PC O-34:1

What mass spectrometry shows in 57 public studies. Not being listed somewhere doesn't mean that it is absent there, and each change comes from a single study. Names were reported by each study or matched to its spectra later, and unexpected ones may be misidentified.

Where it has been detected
• blood serum (Homo sapiens): 7 studies
• blood plasma (Homo sapiens): 5 studies
• heart (Mus musculus): 4 studies
• liver (Mus musculus): 3 studies
• blood plasma (Macaca mulatta with Plasmodium knowlesi): 2 studies
• brain (Mus musculus): 2 studies
• lung (Canis lupus familiaris): 1 study
• lung (Canis lupus familiaris with Toxocara canis): 1 study
• CHO-K1 GS cells (Cricetulus griseus): 1 study
• CHO-K1 cells (Cricetulus griseus): 1 study
• CHO-S cells (Cricetulus griseus): 1 study
• CHO DG44 cells (Cricetulus griseus): 1 study
• CHO-DXB11 cells (Cricetulus griseus): 1 study
• Huh7 cells (Homo sapiens): 1 study
• iPSC-derived neural cells (Homo sapiens): 1 study
• skeletal muscle (Homo sapiens): 1 study
• iPSC-derived brain organoids (Homo sapiens): 1 study
• heart left ventricle (Homo sapiens): 1 study
• colorectal tumor (Homo sapiens): 1 study
• neuroblastoma PDX-derived organoid cells (Homo sapiens): 1 study
• HCT116 cells (Homo sapiens): 1 study
• breast (Homo sapiens): 1 study
• HEK293 cells (Homo sapiens): 1 study
• THP-1 macrophages (Homo sapiens): 1 study
• esophageal squamous cell carcinoma cells (Homo sapiens): 1 study
• corpus callosum (Homo sapiens): 1 study
• monocyte-derived macrophages (Homo sapiens with Mycobacterium tuberculosis): 1 study
• blood plasma (Macaca fascicularis with Plasmodium knowlesi): 1 study
• bone marrow plasma (Macaca fascicularis with Plasmodium knowlesi): 1 study
• blood plasma (Macaca mulatta with Plasmodium coatneyi): 1 study
• bone marrow plasma (Macaca mulatta with Plasmodium knowlesi): 1 study
• cecal contents (Mus musculus): 1 study
• gastrocnemius muscle (Mus musculus): 1 study
• spleen B cells (Mus musculus): 1 study
• C2C12 cells (Mus musculus): 1 study
• subcutaneous adipose tissue (Mus musculus): 1 study
• inner ear (Mus musculus): 1 study
• CD8-positive T cells (Mus musculus): 1 study
• liver (Mus musculus with Salmonella enterica): 1 study
• brown adipose tissue (Mus musculus): 1 study
• blood plasma (Mus musculus): 1 study
• cerebral cortex (Mus musculus): 1 study
• blood plasma (Rattus norvegicus): 1 study
• liver (Rattus norvegicus): 1 study
• blood plasma (Sus scrofa): 1 study

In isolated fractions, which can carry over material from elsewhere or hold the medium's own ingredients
• bone marrow, blood plasma (Macaca mulatta with Plasmodium knowlesi): 1 study
• BV-2 cells, culture medium (Mus musculus): 1 study
• SK-N-SH cells, virions (Tick-borne encephalitis virus with Homo sapiens): 1 study

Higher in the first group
• 48 h activation vs naive (0 h) — splenic CD8+ T cells from 8-week-old C57BL/6J mice, cultured in vitro — 3.3× (n=3)
• 96 h after activation vs naive (0 h) — splenic CD8+ T cells from 8-week-old C57BL/6J mice, cultured in vitro — 5.2× (n=3)